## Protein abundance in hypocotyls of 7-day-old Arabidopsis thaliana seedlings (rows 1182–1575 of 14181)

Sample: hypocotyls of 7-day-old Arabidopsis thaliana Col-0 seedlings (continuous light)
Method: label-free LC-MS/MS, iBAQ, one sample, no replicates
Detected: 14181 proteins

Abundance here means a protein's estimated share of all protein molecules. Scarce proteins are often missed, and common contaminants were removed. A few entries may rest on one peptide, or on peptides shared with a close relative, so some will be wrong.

| Gene | Name | Abundance (%) |
| --- | --- | --- |
| GSA1 | Glutamate-1-semialdehyde 2,1-aminomutase 1, chloroplastic | 0.017 |
| At4g18340 | glucan endo-1,3-beta-D-glucosidase | 0.017 |
| SEC13B | Protein transport protein SEC13 homolog B | 0.017 |
| PATL2 | Patellin-2 | 0.017 |
| QCR9 | Cytochrome b-c1 complex subunit 9, mitochondrial | 0.017 |
| DCD | Bifunctional D-cysteine desulfhydrase/1-aminocyclopropane-1-carboxylate deaminase, mitochondrial | 0.017 |
| CHLI1 | Magnesium-chelatase subunit ChlI-1, chloroplastic | 0.017 |
| PLC2 | Phosphoinositide phospholipase C 2 | 0.017 |
| CYS6 | Cysteine proteinase inhibitor 6 | 0.017 |
| AHASS1 | Acetolactate synthase small subunit 1, chloroplastic | 0.017 |
| At4g13200 | Uncharacterized protein At4g13200, chloroplastic | 0.017 |
| RPN12A | 26S proteasome non-ATPase regulatory subunit 8 homolog A | 0.017 |
| NSF | Vesicle-fusing ATPase | 0.017 |
| RPL4A | Large ribosomal subunit protein uL4z | 0.017 |
| ATTI6 | Defensin-like protein 197 | 0.017 |
| MMT1 | Methionine S-methyltransferase | 0.017 |
| APT3 | Adenine phosphoribosyltransferase 3 | 0.017 |
| ERF1-2 | Eukaryotic peptide chain release factor subunit 1-2 | 0.017 |
| AT3G23570 |  | 0.017 |
| At4g13360 | 3-hydroxyisobutyryl-CoA hydrolase-like protein 3, mitochondrial | 0.017 |
| GRF2 | 14-3-3-like protein GF14 omega | 0.017 |
| At5g42100 | Glucan endo-1,3-beta-glucosidase 10 | 0.017 |
| FKBP13 | Peptidyl-prolyl cis-trans isomerase FKBP13, chloroplastic | 0.017 |
| GLB1 | Nitrogen regulatory protein P-II homolog | 0.017 |
| RABD2B | Ras-related protein RABD2b | 0.017 |
| STR2 | Thiosulfate/3-mercaptopyruvate sulfurtransferase 2 | 0.017 |
| CCT5 | T-complex protein 1 subunit epsilon | 0.017 |
| FKBP17-2 | Peptidyl-prolyl cis-trans isomerase FKBP17-2, chloroplastic | 0.017 |
| NAD-ME2 | NAD-dependent malic enzyme 2, mitochondrial | 0.017 |
| SDR1 | (+)-neomenthol dehydrogenase | 0.017 |
| At1g26850 | Probable methyltransferase PMT2 | 0.017 |
| At4g31340 | Uncharacterized protein At4g31340 | 0.017 |
| GPX2 | Probable glutathione peroxidase 2 | 0.016 |
| CYP79F1 | Dihomomethionine N-hydroxylase | 0.016 |
| At1g68590 | Small ribosomal subunit protein cS23z | 0.016 |
| PPI1 | Proton pump-interactor 1 | 0.016 |
| CBF5 | H/ACA ribonucleoprotein complex subunit 4 | 0.016 |
| DJ1D | Protein DJ-1 homolog D | 0.016 |
| At5g26710 | Glutamate--tRNA ligase, cytoplasmic | 0.016 |
| ALEU | Thiol protease aleurain | 0.016 |
| UP3 | Stress-response A/B barrel domain-containing protein UP3 | 0.016 |
| VLN2 | Villin-2 | 0.016 |
| AT5G03880 |  | 0.016 |
| RD19A | Cysteine protease RD19A | 0.016 |
| GRF7 | 14-3-3-like protein GF14 nu | 0.016 |
| RPT4A | 26S proteasome regulatory subunit 10B homolog A | 0.016 |
| PIN1 | Peptidyl-prolyl cis-trans isomerase Pin1 | 0.016 |
| DRP2B | Dynamin-2B | 0.016 |
| At1g63660 | GMP synthase [glutamine-hydrolyzing] | 0.016 |
| At5g63680 | Pyruvate kinase | 0.016 |
| At3g23300 | Probable methyltransferase PMT1 | 0.016 |
| AMY3 | Alpha-amylase 3, chloroplastic | 0.016 |
| SSL8 | Protein STRICTOSIDINE SYNTHASE-LIKE 8 | 0.016 |
| SKU5 | Monocopper oxidase-like protein SKU5 | 0.016 |
| SDF2 | Stromal cell-derived factor 2-like protein | 0.016 |
| TIC40 | Protein TIC 40, chloroplastic | 0.016 |
| DRP1A | Phragmoplastin DRP1A | 0.016 |
| At2g04520 | Eukaryotic translation initiation factor 4C | 0.016 |
| PFP-ALPHA1 | Pyrophosphate--fructose 6-phosphate 1-phosphotransferase subunit alpha 1 | 0.016 |
| ADH1 | Alcohol dehydrogenase class-P | 0.016 |
| At1g80480 | CobW C-terminal domain-containing protein | 0.016 |
| At1g18070 | T10F20.8 protein | 0.016 |
| ASB2 | Anthranilate synthase beta subunit 2, chloroplastic | 0.016 |
| RH3 | DEAD-box ATP-dependent RNA helicase 3, chloroplastic | 0.016 |
| At1g49750 | At1g49750 | 0.016 |
| RPS19C | Small ribosomal subunit protein eS19x | 0.016 |
| GPX1 | Phospholipid hydroperoxide glutathione peroxidase 1, chloroplastic | 0.016 |
| RPP1B | Large ribosomal subunit protein P1z | 0.016 |
| CYCLASE1 | Cyclase-like protein 1 | 0.016 |
| At5g11770 | NADH dehydrogenase [ubiquinone] iron-sulfur protein 7, mitochondrial | 0.016 |
| CAD5 | Cinnamyl alcohol dehydrogenase 5 | 0.016 |
| CINV1 | Alkaline/neutral invertase CINV1 | 0.016 |
| SR34 | Serine/arginine-rich-splicing factor SR34 | 0.016 |
| UGT88A1 | UDP-glycosyltransferase 88A1 | 0.016 |
| ACT1 |  | 0.016 |
| At3g11780 | MD-2-related lipid recognition domain-containing protein / ML domain-containing protein | 0.016 |
| EXL4 | Protein EXORDIUM-like 4 | 0.016 |
| GLPK | Glycerol kinase | 0.016 |
| LTPG11 | Non-specific lipid transfer protein GPI-anchored 11 | 0.016 |
| OST1A | Dolichyl-diphosphooligosaccharide--protein glycosyltransferase subunit 1A | 0.016 |
| BETAB-AD | Beta-adaptin-like protein B | 0.016 |
| PLDDELTA | Phospholipase D delta | 0.016 |
| SPDSYN2 | Spermidine synthase 2 | 0.016 |
| At3g01520 | Universal stress protein A-like protein | 0.016 |
| RPS31 | Small ribosomal subunit protein bTHXc | 0.016 |
| ARD3 | Acireductone dioxygenase 3 | 0.016 |
| GRF3 | 14-3-3-like protein GF14 psi | 0.016 |
| ENODL17 | Early nodulin-like protein 17 | 0.016 |
| MYH | Adenine DNA glycosylase | 0.016 |
| PDX2 | Probable pyridoxal 5'-phosphate synthase subunit PDX2 | 0.016 |
| TIF3E1 | Eukaryotic translation initiation factor 3 subunit E | 0.015 |
| PPA2 | Soluble inorganic pyrophosphatase 2 | 0.015 |
| CSE | Caffeoylshikimate esterase | 0.015 |
| UCRQ-2 | Cytochrome b-c1 complex subunit 8-2, mitochondrial | 0.015 |
| RPL10 | Large ribosomal subunit protein uL10c | 0.015 |
| At5g43830 | DUF3700 domain-containing protein | 0.015 |
| At2g39080 | Uncharacterized protein At2g39080 | 0.015 |
| At5g47190 | Large ribosomal subunit protein bL19cy | 0.015 |
| ACX1 | Peroxisomal acyl-coenzyme A oxidase 1 | 0.015 |
| PYL1 | Abscisic acid receptor PYL1 | 0.015 |
| MPC4 | Mitochondrial pyruvate carrier 4 | 0.015 |
| At3g57890 | TBCC domain-containing protein 1 | 0.015 |
| ALDH10A9 | Aminoaldehyde dehydrogenase ALDH10A9, peroxisomal | 0.015 |
| DJ1E | DJ-1 protein homolog E | 0.015 |
| At3g05900 | Uncharacterized protein | 0.015 |
| SCPL25 | Serine carboxypeptidase-like 25 | 0.015 |
| GBSS1 | Granule-bound starch synthase 1, chloroplastic/amyloplastic | 0.015 |
| At2g34460 | Uncharacterized protein At2g34460, chloroplastic | 0.015 |
| At1g12230 | transaldolase | 0.015 |
| At1g04680 | Probable pectate lyase 1 | 0.015 |
| VAMP721 | Vesicle-associated membrane protein 721 | 0.015 |
| PSB28 | Photosystem II reaction center PSB28 protein, chloroplastic | 0.015 |
| PCK1 | Phosphoenolpyruvate carboxykinase (ATP) 1 | 0.015 |
| PDIL1-2 | Protein disulfide isomerase-like 1-2 | 0.015 |
| HOP2 | Hsp70-Hsp90 organizing protein 2 | 0.015 |
| COX5B-1 | Cytochrome c oxidase subunit 5b-1, mitochondrial | 0.015 |
| CUT1 | 3-ketoacyl-CoA synthase 6 | 0.015 |
| GSDA | Guanosine deaminase | 0.015 |
| At3g07010 | Probable pectate lyase 8 | 0.015 |
| MPC1 | Mitochondrial pyruvate carrier 1 | 0.015 |
| TL17 | Thylakoid lumenal 17.4 kDa protein, chloroplastic | 0.015 |
| TIG | Trigger factor-like protein TIG, Chloroplastic | 0.015 |
| CLB | Calcium-dependent lipid-binding protein | 0.015 |
| WPP2 | WPP domain-containing protein 2 | 0.015 |
| PER37 | Peroxidase 37 | 0.015 |
| SS1 | Starch synthase 1, chloroplastic/amyloplastic | 0.015 |
| At2g35010 | Thioredoxin O1, mitochondrial | 0.015 |
| NAD-ME1 | NAD-dependent malic enzyme 1, mitochondrial | 0.015 |
| MAP2B | Methionine aminopeptidase 2B | 0.015 |
| At2g24420 | AT2G24420 protein | 0.015 |
| SHM3 | Serine hydroxymethyltransferase 3, chloroplastic | 0.015 |
| PIP1.4 | Probable aquaporin PIP1-4 | 0.015 |
| RBG5 | Glycine-rich RNA-binding protein 5, mitochondrial | 0.015 |
| OEP163 | Outer envelope pore protein 16-3, chloroplastic/mitochondrial | 0.015 |
| RICE1 | Protein RISC-INTERACTING CLEARING 3'-5' EXORIBONUCLEASE 1 | 0.015 |
| PYR4 | Dihydroorotase, mitochondrial | 0.015 |
| RAD23D | Ubiquitin receptor RAD23d | 0.015 |
| EIF4A3 | Eukaryotic initiation factor 4A-III homolog | 0.015 |
| SEC23F | Protein transport protein SEC23 F | 0.015 |
| OXP1 | 5-oxoprolinase 1 | 0.015 |
| At4g13780 | Methionine--tRNA ligase, cytoplasmic | 0.015 |
| At2g44920 | Thylakoid lumenal 15 kDa protein 1, chloroplastic | 0.015 |
| EMB1027 | Arginine--tRNA ligase, chloroplastic/mitochondrial | 0.015 |
| At1g04040 | At1g04040/F21M11_2 | 0.015 |
| At1g70730 | Probable phosphoglucomutase, cytoplasmic 2 | 0.015 |
| At1g77710 | Ubiquitin-fold modifier 1 | 0.015 |
| CSD3 | Superoxide dismutase [Cu-Zn] 3 | 0.014 |
| RGP5 | Probable UDP-arabinopyranose mutase 5 | 0.014 |
| ERD10 | Dehydrin ERD10 | 0.014 |
| MAGO | Protein mago nashi homolog | 0.014 |
| RPN3A | 26S proteasome non-ATPase regulatory subunit 3 homolog A | 0.014 |
| NIFS1 | Cysteine desulfurase, mitochondrial | 0.014 |
| PPT1 | Phosphoenolpyruvate/phosphate translocator 1, chloroplastic | 0.014 |
| At2g03980 | GDSL esterase/lipase At2g03980 | 0.014 |
| ISPF | 2-C-methyl-D-erythritol 2,4-cyclodiphosphate synthase, chloroplastic | 0.014 |
| P5CSB | Delta-1-pyrroline-5-carboxylate synthase B | 0.014 |
| LQY1 | Protein disulfide-isomerase LQY1, chloroplastic | 0.014 |
| NDPK2 | Nucleoside diphosphate kinase II, chloroplastic | 0.014 |
| At1g07440 | Tropinone reductase homolog At1g07440 | 0.014 |
| SOX | Sulfite oxidase | 0.014 |
| MLP31 | MLP-like protein 31 | 0.014 |
| At3g62530 | Uncharacterized protein At3g62530 | 0.014 |
| CP31B | RNA-binding protein CP31B, chloroplastic | 0.014 |
| At2g33590 | CRL1 | 0.014 |
| RPS26C | Small ribosomal subunit protein eS26x | 0.014 |
| LACS9 | Long chain acyl-CoA synthetase 9, chloroplastic | 0.014 |
| DBP | Remorin | 0.014 |
| RGP1 | UDP-arabinopyranose mutase 1 | 0.014 |
| UGE1 | Bifunctional UDP-glucose 4-epimerase and UDP-xylose 4-epimerase 1 | 0.014 |
| At3g54400 | Peptidase A1 domain-containing protein | 0.014 |
| PAE3 | Pectin acetylesterase 3 | 0.014 |
| At4g15630 | CASP-like protein 1E1 | 0.014 |
| At3g62360 | Uncharacterized protein At3g62360 | 0.014 |
| PRP19B | Pre-mRNA-processing factor 19 homolog 2 | 0.014 |
| PCS1 | Glutathione gamma-glutamylcysteinyltransferase 1 | 0.014 |
| PFK5 | ATP-dependent 6-phosphofructokinase 5, chloroplastic | 0.014 |
| NMT2 | Phosphoethanolamine N-methyltransferase 2 | 0.014 |
| SCPL26 | Serine carboxypeptidase-like 26 | 0.014 |
| XERO2 | Dehydrin Xero 2 | 0.014 |
| DSK2B | Ubiquitin domain-containing protein DSK2b | 0.014 |
| XTH32 | Probable xyloglucan endotransglucosylase/hydrolase protein 32 | 0.014 |
| At2g44050 | 6,7-dimethyl-8-ribityllumazine synthase, chloroplastic | 0.014 |
| NOP5-2 | Probable nucleolar protein 5-2 | 0.014 |
| TMN1 | Transmembrane 9 superfamily member 1 | 0.014 |
| At1g21670 | (thale cress) hypothetical protein | 0.014 |
| PORB | Protochlorophyllide reductase B, chloroplastic | 0.014 |
| emb2734 |  | 0.014 |
| XK2 | Xylulose kinase 2 | 0.014 |
| RPN8A | 26S proteasome non-ATPase regulatory subunit 7 homolog A | 0.014 |
| SEOA | Protein SIEVE ELEMENT OCCLUSION A | 0.014 |
| At3g03920 | Putative H/ACA ribonucleoprotein complex subunit 1-like protein 1 | 0.014 |
| At2g34250 | AT2G34250 protein | 0.014 |
| RER3 | Protein RETICULATA-RELATED 3, chloroplastic | 0.014 |
| DEGP2 | Protease Do-like 2, chloroplastic | 0.014 |
| At5g44320 | Eukaryotic translation initiation factor 3 subunit D | 0.014 |
| SCPL49 | Serine carboxypeptidase-like 49 | 0.014 |
| At1g76010 | Uncharacterized protein At1g76010 | 0.014 |
| SAT3 | Serine acetyltransferase 3, mitochondrial | 0.014 |
| CCR1 | Cinnamoyl-CoA reductase 1 | 0.014 |
| UBP13 | Ubiquitin C-terminal hydrolase 13 | 0.014 |
| NQR | NADPH:quinone oxidoreductase | 0.014 |
| At1g42960 | Inner membrane localized protein | 0.014 |
| PAT1 | Anthranilate phosphoribosyltransferase, chloroplastic | 0.014 |
| RPS13 | Small ribosomal subunit protein uS13c | 0.014 |
| At5g47890 | NADH dehydrogenase [ubiquinone] 1 alpha subcomplex subunit 2 | 0.014 |
| At1g26550 | Peptidyl-prolyl cis-trans isomerase | 0.014 |
| DHQS | 3-dehydroquinate synthase, chloroplastic | 0.014 |
| TUBB1 | Tubulin beta-1 chain | 0.014 |
| At3g14560 | AT3g14560/MIE1_6 | 0.014 |
| RSZ21 | Serine/arginine-rich splicing factor RSZ21 | 0.014 |
| NIFU1 | NifU-like protein 1, chloroplastic | 0.014 |
| HP30-2 | Chloroplastic import inner membrane translocase subunit HP30-2 | 0.014 |
| HSP70-17 | Heat shock 70 kDa protein 17 | 0.014 |
| RGP4 | Probable UDP-arabinopyranose mutase 4 | 0.014 |
| PVA11 | Vesicle-associated protein 1-1 | 0.014 |
| PAA1 | Proteasome subunit alpha type-6-A | 0.014 |
| APXT | L-ascorbate peroxidase T, chloroplastic | 0.014 |
| At2g32240 | At2g32240/F22D22.1 | 0.014 |
| HEXO3 | Beta-hexosaminidase 3 | 0.014 |
| At4g24350 | Phosphorylase superfamily protein | 0.013 |
| ISS1 | Aromatic aminotransferase ISS1 | 0.013 |
| TUBB9 | Tubulin beta-9 chain | 0.013 |
| STIC2 | Nucleoid-associated protein At2g24020, chloroplastic | 0.013 |
| SSL10 | Protein STRICTOSIDINE SYNTHASE-LIKE 10 | 0.013 |
| At4g18030 | Probable methyltransferase PMT14 | 0.013 |
| RBP45A | Polyadenylate-binding protein RBP45A | 0.013 |
| HISN1B | ATP phosphoribosyltransferase 2, chloroplastic | 0.013 |
| GRF9 | 14-3-3-like protein GF14 mu | 0.013 |
| At5g64460 | Phosphoglycerate mutase-like protein 1 | 0.013 |
| TSB1 | Tryptophan synthase beta chain 1, chloroplastic | 0.013 |
| UBP6 | Ubiquitin carboxyl-terminal hydrolase 6 | 0.013 |
| At2g34040 | Apoptosis inhibitory protein 5 (API5) | 0.013 |
| At5g10920 | Argininosuccinate lyase, chloroplastic | 0.013 |
| At1g72550 | Phenylalanine--tRNA ligase beta subunit, cytoplasmic | 0.013 |
| At3g07470 | DUF538 family protein | 0.013 |
| MIRO1 | Mitochondrial Rho GTPase 1 | 0.013 |
| At5g48480 | Uncharacterized protein At5g48480 | 0.013 |
| AGAL3 | Alpha-galactosidase 3 | 0.013 |
| At4g02290 | Endoglucanase 17 | 0.013 |
| ALDH2B7 | Aldehyde dehydrogenase family 2 member B7, mitochondrial | 0.013 |
| ZDS1 | Zeta-carotene desaturase, chloroplastic/chromoplastic | 0.013 |
| RPT2A | 26S proteasome regulatory subunit 4 homolog A | 0.013 |
| At4g38420 | AT4G38420 protein | 0.013 |
| NLP3 | Omega-amidase, chloroplastic | 0.013 |
| GRF6 | 14-3-3-like protein G-BOX factor 14 lambda | 0.013 |
| At1g08160 | Uncharacterized protein At1g08160 | 0.013 |
| EMB3004 | Bifunctional 3-dehydroquinate dehydratase/shikimate dehydrogenase, chloroplastic | 0.013 |
| FKBP15-2 | Peptidyl-prolyl cis-trans isomerase FKBP15-2 | 0.013 |
| At1g01170 | (thale cress) hypothetical protein | 0.013 |
| At1g65270 | ER membrane protein complex subunit 10 | 0.013 |
| CSP4 | Cold shock domain-containing protein 4 | 0.013 |
| GLYR2 | Glyoxylate/succinic semialdehyde reductase 2, chloroplastic | 0.013 |
| At3g16850 | Pectin lyase-like superfamily protein | 0.013 |
| At1g30630 | Coatomer subunit epsilon-1 | 0.013 |
| NAA15 | N-terminal acetyltransferase A complex auxiliary subunit NAA15 | 0.013 |
| At5g17000 | 2-alkenal reductase [NAD(P)(+)] | 0.013 |
| P2 | NADP-dependent alkenal double bond reductase P2 | 0.013 |
| GNAT8 | GCN5-related N-acetyltransferase 8 | 0.013 |
| APXS | L-ascorbate peroxidase S, chloroplastic/mitochondrial | 0.013 |
| At1g41830 | AT1G41830 protein | 0.013 |
| NAD9 | NADH dehydrogenase [ubiquinone] iron-sulfur protein 3 | 0.013 |
| RHD3 | Protein ROOT HAIR DEFECTIVE 3 | 0.013 |
| At1g01800 | NAD(P)-binding Rossmann-fold superfamily protein | 0.013 |
| AT1G29250 |  | 0.013 |
| TRX2 | Thioredoxin H2 | 0.013 |
| At2g24580 | Probable sarcosine oxidase | 0.013 |
| At1g21850 | Sks8 | 0.013 |
| ORP3C | Oxysterol-binding protein-related protein 3C | 0.013 |
| UCRY | Cytochrome b-c1 complex subunit 10, mitochondrial | 0.013 |
| At4g00585 | Transmembrane protein | 0.013 |
| At3g20790 | NAD(P)-binding Rossmann-fold superfamily protein | 0.013 |
| FTSZ2-2 | Cell division protein FtsZ homolog 2-2, chloroplastic | 0.013 |
| DHS2 | Phospho-2-dehydro-3-deoxyheptonate aldolase 2, chloroplastic | 0.013 |
| At2g27730 | Uncharacterized protein At2g27730, mitochondrial | 0.013 |
| At5g11560 | ER membrane protein complex subunit 1 | 0.013 |
| ACLA-1 | ATP-citrate synthase alpha chain protein 1 | 0.013 |
| RPP3A | Large ribosomal subunit protein P3z | 0.013 |
| NUCL1 | Nucleolin 1 | 0.013 |
| SEOB | Protein SIEVE ELEMENT OCCLUSION B | 0.013 |
| VSR4 | Vacuolar-sorting receptor 4 | 0.013 |
| CYP18-2 | Peptidyl-prolyl cis-trans isomerase CYP18-2 | 0.013 |
| At1g60420 | Probable nucleoredoxin 1 | 0.013 |
| SCPL29 | Serine carboxypeptidase-like 29 | 0.013 |
| CXE5 | Probable carboxylesterase 5 | 0.013 |
| At1g51060 | Probable histone H2A.1 | 0.013 |
| IMDH2 | 3-isopropylmalate dehydrogenase 2, chloroplastic | 0.013 |
| TSBtype2 |  | 0.013 |
| FLR1 | Leucine-rich repeat protein FLOR 1 | 0.013 |
| LAP2 | Leucine aminopeptidase 2, chloroplastic | 0.013 |
| At1g65820 | Glutathione S-transferase 3, mitochondrial | 0.013 |
| At4g10320 | Isoleucine--tRNA ligase, cytoplasmic | 0.013 |
| UGT73B1 | UDP-glycosyltransferase 73B1 | 0.013 |
| AT4G38810 |  | 0.013 |
| SEC24A | Protein transport protein SEC24 A | 0.013 |
| PAI1 | N-(5'-phosphoribosyl)anthranilate isomerase 1, chloroplastic | 0.013 |
| At4g18810 | NAD(P)-binding Rossmann-fold superfamily protein | 0.013 |
| HSBP | Heat shock factor-binding protein | 0.013 |
| PBP2 | PYK10-binding protein 2 | 0.012 |
| At3g03100 | Probable NADH dehydrogenase [ubiquinone] 1 alpha subcomplex subunit 12 | 0.012 |
| CATHB2 | Cathepsin B-like protease 2 | 0.012 |
| ALY1 | THO complex subunit 4A | 0.012 |
| TWN2 | Valine--tRNA ligase, mitochondrial 1 | 0.012 |
| At5g08100 | Isoaspartyl peptidase/L-asparaginase 1 | 0.012 |
| OST1B | Dolichyl-diphosphooligosaccharide--protein glycosyltransferase subunit 1B | 0.012 |
| CYCLASE3 | Cyclase-like protein 3 | 0.012 |
| DHS1 | Phospho-2-dehydro-3-deoxyheptonate aldolase 1, chloroplastic | 0.012 |
| GAPCP1 | Glyceraldehyde-3-phosphate dehydrogenase GAPCP1, chloroplastic | 0.012 |
| ATOZI1 |  | 0.012 |
| At2g35810 | Ureidoglycolate hydrolase | 0.012 |
| UVR8 | Ultraviolet-B receptor UVR8 | 0.012 |
| NAP1;3 | Nucleosome assembly protein 1;3 | 0.012 |
| HISN4 | Imidazole glycerol phosphate synthase hisHF, chloroplastic | 0.012 |
| At1g11360 | UspA domain-containing protein | 0.012 |
| AT4G17100 |  | 0.012 |
| ACA8 | Calcium-transporting ATPase 8, plasma membrane-type | 0.012 |
| AT5G54760 |  | 0.012 |
| GRXS16 | Bifunctional monothiol glutaredoxin-S16, chloroplastic | 0.012 |
| PYD3 | Beta-ureidopropionase | 0.012 |
| DRT100 | DNA damage-repair/toleration protein DRT100 | 0.012 |
| NUDT3 | Nudix hydrolase 3 | 0.012 |
| ELF5A-3 | Eukaryotic translation initiation factor 5A-3 | 0.012 |
| At2g45640 | Histone deacetylase complex subunit SAP18 | 0.012 |
| At2g18110 | Elongation factor 1-delta 2 | 0.012 |
| BGLU46 | Beta-glucosidase 46 | 0.012 |
| rps15 | Small ribosomal subunit protein uS15c | 0.012 |
| PSRP5 | Large ribosomal subunit protein cL37 | 0.012 |
| At4g37550 | Acetamidase/Formamidase family protein | 0.012 |
| At1g62640 | Beta-ketoacyl-[acyl-carrier-protein] synthase III, chloroplastic | 0.012 |
| ABCE2 | ABC transporter E family member 2 | 0.012 |
| At5g20060 | Alpha/beta-Hydrolases superfamily protein | 0.012 |
| ACX3 | Acyl-coenzyme A oxidase 3, peroxisomal | 0.012 |
| Y14 | RNA-binding protein Y14 | 0.012 |
| UEV1D | Ubiquitin-conjugating enzyme E2 variant 1D | 0.012 |
| ALDH3H1 | Aldehyde dehydrogenase family 3 member H1 | 0.012 |
| At3g12800 | Peroxisomal 2,4-dienoyl-CoA reductase [(3E)-enoyl-CoA-producing] | 0.012 |
| HSP70-4 | Heat shock 70 kDa protein 4 | 0.012 |
| At3g12050 | Uncharacterized protein At3g12050 | 0.012 |
| MAM3 | Methylthioalkylmalate synthase 3, chloroplastic | 0.012 |
| FBA4 | Fructose-bisphosphate aldolase 4, cytosolic | 0.012 |
| At2g44640 | Expressed protein | 0.012 |
| AT5G41970 |  | 0.012 |
| TOC34 | Translocase of chloroplast 34, chloroplastic | 0.012 |
| At2g03510 | Expressed protein | 0.012 |
| PSL5 | Probable glucan 1,3-alpha-glucosidase | 0.012 |
| UCH3 | Ubiquitin carboxyl-terminal hydrolase 3 | 0.012 |
| SBT1.6 | Subtilisin-like protease SBT1.6 | 0.012 |
| LACS8 | Long chain acyl-CoA synthetase 8 | 0.012 |
| JAL4 | Jacalin-related lectin 4 | 0.012 |
| OVA6 | Proline--tRNA ligase, chloroplastic/mitochondrial | 0.012 |
| At4g30140 | GDSL esterase/lipase At4g30140 | 0.012 |
| COX5B-2 | Cytochrome c oxidase subunit 5b-2, mitochondrial | 0.012 |
| TGD5 | Protein TRIGALACTOSYLDIACYLGLYCEROL 5, chloroplastic | 0.012 |
| BGLU26 | Beta-glucosidase 26, peroxisomal | 0.012 |
| PXM16 | Insulin-degrading enzyme-like 1, peroxisomal | 0.012 |
| RAD23C | Ubiquitin receptor RAD23c | 0.012 |
| At4g39150 | AT4g39150/T22F8_50 | 0.012 |
| At1g01080 | RNA-binding (RRM/RBD/RNP motifs) family protein | 0.012 |
| VAMP711 | Vesicle-associated membrane protein 711 | 0.012 |
| GSTU27 | Glutathione S-transferase U27 | 0.012 |
| IVD | Isovaleryl-CoA dehydrogenase, mitochondrial | 0.012 |
| EXL3 | Protein EXORDIUM-like 3 | 0.012 |
| At5g65750 | 2-oxoglutarate dehydrogenase, E1 component | 0.012 |
| CLPP6 | ATP-dependent Clp protease proteolytic subunit 6, chloroplastic | 0.012 |
| UBC13 | Ubiquitin-conjugating enzyme E2 13 | 0.012 |
| TRX5 | Thioredoxin H5 | 0.012 |
| APP1 | Aminopeptidase P1 | 0.012 |
| Mge2 | GrpE protein homolog 2, mitochondrial | 0.012 |
| PAP12 | Fe(3+)-Zn(2+) purple acid phosphatase 12 | 0.012 |
| STR9 | Rhodanese-like domain-containing protein 9, chloroplastic | 0.012 |
| RRF | Ribosome-recycling factor, chloroplastic | 0.012 |
| SEC31B | Protein transport protein SEC31 homolog B | 0.012 |
| KDSB | 3-deoxy-manno-octulosonate cytidylyltransferase, mitochondrial | 0.012 |
| clpP1 | Chloroplastic ATP-dependent Clp protease proteolytic subunit 1 | 0.012 |
| At2g40290 | Eukaryotic translation initiation factor 2 subunit alpha homolog | 0.011 |
| At3g22845 | Transmembrane emp24 domain-containing protein p24beta3 | 0.011 |
| DAAT | D-amino-acid transaminase, chloroplastic | 0.011 |
| RGGC | RGG repeats nuclear RNA binding protein C | 0.011 |
| RPN7 | 26S proteasome non-ATPase regulatory subunit 6 homolog | 0.011 |
| DMP2 | Protein DMP2 | 0.011 |
| TGD2 | Protein TRIGALACTOSYLDIACYLGLYCEROL 2, chloroplastic | 0.011 |
| CLPB3 | Chaperone protein ClpB3, chloroplastic | 0.011 |
| At5g39410 | Probable mitochondrial saccharopine dehydrogenase-like oxidoreductase At5g39410 | 0.011 |
| At5g45950 | GDSL esterase/lipase At5g45950 | 0.011 |
| PEX11E | Peroxisomal membrane protein 11E | 0.011 |
| FKBP19 | Peptidyl-prolyl cis-trans isomerase FKBP19, chloroplastic | 0.011 |
| At1g71480 | Nuclear transport factor 2 (NTF2) family protein | 0.011 |
| At2g33210 | Chaperonin CPN60-like 1, mitochondrial | 0.011 |
| OST3B | Probable dolichyl-diphosphooligosaccharide--protein glycosyltransferase subunit 3B | 0.011 |
| CCaP1 | Cytosolic calcium-binding protein 1 | 0.011 |
| PGD1 | 6-phosphogluconate dehydrogenase, decarboxylating 1, chloroplastic | 0.011 |
| APE1 |  | 0.011 |
| ENODL9 | Early nodulin-like protein 9 | 0.011 |
| At5g13030 | Selenoprotein O | 0.011 |
| OHP2 | Light-harvesting complex-like protein OHP2, chloroplastic | 0.011 |